# Polar metabolites identified in guinea pig cochlear perilymph

Perilymph, the fluid filling the scala tympani of the cochlea, was sampled from both ears of guinea pigs. Some animals had one ear exposed to hazardous impulse noise, some breathed 2% hydrogen gas afterwards or alone, and some were untreated. Hydrogen gas is studied as an antioxidant that may limit the oxidative damage behind noise-induced hearing loss. The polar metabolites were profiled by hydrophilic-interaction liquid chromatography with mass spectrometry.

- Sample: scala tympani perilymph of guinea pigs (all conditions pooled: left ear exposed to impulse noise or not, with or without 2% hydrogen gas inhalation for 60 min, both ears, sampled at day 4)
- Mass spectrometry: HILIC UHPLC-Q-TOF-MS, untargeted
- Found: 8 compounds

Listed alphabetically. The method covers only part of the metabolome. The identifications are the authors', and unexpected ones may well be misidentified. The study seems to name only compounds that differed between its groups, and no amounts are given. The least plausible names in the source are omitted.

- 3-Hydroxyisovalerylcarnitine
- CAR 2:0
- CAR 4:0
- CAR 4:0;OH
- Creatine
- Homostachydrine
- Methylmalonylcarnitine
- Stachydrine

Only metabolites that helped separate the treatment groups were given names, so this is a short selection and not an inventory of perilymph. Most are short-chain acylcarnitines, which carry acyl groups into and out of mitochondria. Stachydrine and homostachydrine are betaine-type osmoprotectants that come from plants and most likely reach the inner ear through the diet.